== Cys-Pro ==

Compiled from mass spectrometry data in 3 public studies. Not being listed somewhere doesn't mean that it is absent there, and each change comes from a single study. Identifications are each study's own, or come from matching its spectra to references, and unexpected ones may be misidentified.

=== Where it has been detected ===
* cecal contents (Gallus gallus) [1 study]
* liver (Mus musculus) [1 study]

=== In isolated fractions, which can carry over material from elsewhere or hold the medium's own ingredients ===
* cultured cells, culture medium (Enterococcus faecium) [1 study]

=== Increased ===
* tetracycline vs saline [liver of male ICR mice]: 3.1x (n=7)